MG 16:1

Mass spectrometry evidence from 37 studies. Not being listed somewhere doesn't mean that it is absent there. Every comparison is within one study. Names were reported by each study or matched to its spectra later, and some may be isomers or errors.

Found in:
* feces (Mus musculus) [4 studies]
* blood serum (Mus musculus) [3 studies]
* blood plasma (Homo sapiens) [2 studies]
* cecal contents (Mus musculus) [2 studies]
* liver (Mus musculus) [2 studies]
* cultured cells (Chlorella) [1 study]
* head (Drosophila melanogaster) [1 study]
* whole body (Drosophila melanogaster) [1 study]
* HEK293T cells (Homo sapiens) [1 study]
* HEK293 cells (Homo sapiens) [1 study]
* AGS cells (Homo sapiens) [1 study]
* breast milk (Homo sapiens) [1 study]
* A549 cells (Homo sapiens) [1 study]
* A549 cells (Homo sapiens with Alphainfluenzavirus influenzae) [1 study]
* Ramos cells (Homo sapiens) [1 study]
* feces (Homo sapiens) [1 study]
* hepatopancreas (Macrobrachium rosenbergii) [1 study]
* intestinal contents (Micropterus salmoides) [1 study]
* MPC-5 cells (Mus musculus) [1 study]
* intestinal contents (Mus musculus) [1 study]
* milk (Mus musculus) [1 study]
* blood plasma (Mus musculus) [1 study]
* epididymal white adipose tissue (Mus musculus) [1 study]
* skeletal muscle (Mus musculus) [1 study]
* visceral white adipose tissue (Mus musculus) [1 study]
* embryonic stem cells (Mus musculus) [1 study]
* brown adipose tissue (Mus musculus) [1 study]
* cultured cells (Mycolicibacterium smegmatis) [1 study]
* cultured cells (Nostoc sp.) [1 study]
* cultured cells (Pseudo-nitzschia multistriata) [1 study]
* cecal content (Rattus norvegicus) [1 study]
* blood serum (Rattus norvegicus) [1 study]
* cultured cells (Saccharomyces cerevisiae) [1 study]
* midgut (Sesamia inferens) [1 study]
* heart (Sus scrofa) [1 study]

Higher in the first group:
* acute GVHD onset vs no GVHD (day 90), allogeneic stem cell transplant recipients — human EDTA blood plasma from adults in HLA-identical sibling stem cell transplant pairs — 2.4x (n=26)
* transplant recipients at acute GVHD onset vs healthy sibling donors — human EDTA blood plasma from adults in HLA-identical sibling stem cell transplant pairs — 3.4x (n=26)
* high-fat diet vs standard diet, wild type — visceral white adipose tissue of adult male C57BL/6J mice — 2x (n=5)